## Annotated phenolic metabolites in dried leaves of globe artichoke (Cynara scolymus)

Globe artichoke (Cynara scolymus) belongs to the thistle tribe of the Asteraceae, and its leaves are a well-known source of caffeoylquinic acids. Dried leaves were extracted with aqueous ethanol, defatted with hexane and profiled by UHPLC-high-resolution mass spectrometry. The extract was screened for inhibitors of Leishmania major dihydroorotate dehydrogenase, an enzyme of pyrimidine synthesis in the parasite.

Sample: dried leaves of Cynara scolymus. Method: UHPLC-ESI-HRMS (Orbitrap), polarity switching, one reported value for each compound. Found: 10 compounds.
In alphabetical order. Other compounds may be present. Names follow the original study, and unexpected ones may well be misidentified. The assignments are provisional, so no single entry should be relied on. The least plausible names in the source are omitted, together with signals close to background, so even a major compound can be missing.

1,5-Dicaffeoylquinic acid; 3,5-Dicaffeoylquinic acid; 4,5-Dicaffeoylquinic acid; 5-Caffeoylquinic acid; Apigenin 7-glucoside; Astragalin; Cryptochlorogenic acid; Isochlorogenic acid B; Kaempferol; Quinic acid.

The annotated set is made up mostly of chlorogenic acid isomers and dicaffeoylquinic acids, with free quinic acid. A few flavonoids were also annotated: apigenin 7-glucoside, astragalin and kaempferol. The positions of caffeoyl groups on quinic acid are tentatively assigned.